# Linoleoyl ethanolamide

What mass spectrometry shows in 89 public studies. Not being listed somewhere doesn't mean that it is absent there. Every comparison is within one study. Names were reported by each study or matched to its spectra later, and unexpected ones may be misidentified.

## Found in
- blood plasma (Homo sapiens) — 13 studies
- blood serum (Mus musculus) — 9 studies
- blood serum (Homo sapiens) — 6 studies
- feces (Mus musculus) — 6 studies
- feces (Homo sapiens) — 5 studies
- cecal contents (Mus musculus) — 4 studies
- colon (Mus musculus) — 3 studies
- liver (Mus musculus) — 3 studies
- lung (Mus musculus) — 2 studies
- colon contents (Mus musculus) — 2 studies
- gastrocnemius muscle (Mus musculus) — 2 studies
- blood plasma (Mus musculus) — 2 studies
- quadriceps muscle (Mus musculus) — 2 studies
- brain (Mus musculus) — 2 studies
- heart (Mus musculus) — 2 studies
- grain (Oryza sativa) — 2 studies
- blood serum (Rattus norvegicus) — 2 studies
- seed (Amaranthus caudatus) — 1 study
- seed (Amaranthus cruentus) — 1 study
- seed (Amaranthus hypochondriacus) — 1 study
- taproot (Beta vulgaris) — 1 study
- blood plasma (Bos taurus) — 1 study
- feces (Bos taurus) — 1 study
- rectal contents (Capra hircus) — 1 study
- head (Drosophila melanogaster) — 1 study
- feces (Felis catus) — 1 study
- HEK293 cells (Homo sapiens) — 1 study
- myometrium (Homo sapiens) — 1 study
- colostrum (Homo sapiens) — 1 study
- adipose tissue (Homo sapiens) — 1 study
- Ramos cells (Homo sapiens) — 1 study
- PC-3M cells (Homo sapiens) — 1 study
- skin (Homo sapiens) — 1 study
- patient-derived xenograft tumor (Homo sapiens with Mus musculus) — 1 study
- meconium (Homo sapiens) — 1 study
- MCF-7 cells (Homo sapiens) — 1 study
- MDA-MB-231 cells (Homo sapiens) — 1 study
- glioblastoma xenograft (Homo sapiens with Mus musculus) — 1 study
- Panc 10.05 cells (Homo sapiens) — 1 study
- seed (Medicago truncatula) — 1 study
- cecal contents (Mus musculus with Clostridioides difficile) — 1 study
- duodenal contents (Mus musculus) — 1 study
- jejunal contents (Mus musculus) — 1 study
- ileal contents (Mus musculus) — 1 study
- colorectal tumor (Mus musculus) — 1 study
- intestinal contents (Mus musculus) — 1 study
- intestinal contents (Mus musculus with Escherichia coli) — 1 study
- epididymal white adipose tissue (Mus musculus) — 1 study
- skeletal muscle (Mus musculus) — 1 study
- visceral white adipose tissue (Mus musculus) — 1 study
- prostate (Mus musculus) — 1 study
- placenta (Mus musculus) — 1 study
- fetal serum (Mus musculus) — 1 study
- cerebral cortex (Mus musculus) — 1 study
- striatum (Mus musculus) — 1 study
- cecal content (Rattus norvegicus) — 1 study
- blood plasma (Sus scrofa) — 1 study
- cecal content (Sus scrofa) — 1 study
- jejunum (Sus scrofa) — 1 study
- heart (Sus scrofa) — 1 study
- ileum (Sus scrofa) — 1 study

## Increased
- antibiotic treatment vs untreated — feces of female C57BL/6J mice — 1.7-fold (n=8)
- early supplementary milk replacer vs sow's milk only — jejunal contents of 21-day-old Bamei suckling piglets — 1.9-fold (n=17)
- Hi-MYC vs wild type, both on control diet — dorsolateral prostate lobes of 24-week-old FVB mice — 2-fold (n=6)
- Hi-MYC vs wild type, both on high-fat diet — dorsolateral prostate lobes of 24-week-old FVB mice — 3.2-fold (n=6)
- cultivar Hopi Red Dye vs Golden Giant — mature grains of Amaranthus cruentus — 1.8-fold (n=3)
- acute wound edge day 7 vs unwounded skin — skin biopsies from the lower leg of older human adults — 1.7-fold (n=13)
- acute wound edge day 7 vs day 1 — skin biopsies from the lower leg of older human adults — 3.6-fold (n=13)

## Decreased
- 4 h time-restricted feeding (fasted overnight) vs ad libitum feeding (not fasted) — blood serum of 87-week-old female C57BL/6J mice — 1.5-fold (n=7)
- red rice varieties vs brown rice varieties — mature unmilled grains of Asian rice (Oryza sativa) varieties — 2.1-fold (n=4)
- acute wound edge day 1 vs unwounded skin — skin biopsies from the lower leg of older human adults — 2-fold (n=13)
- storage at 12 °C vs 5 °C, both for 40 d — taproots of greenhouse-grown sugarbeet (Beta vulgaris) plants — 3.1-fold (n=6)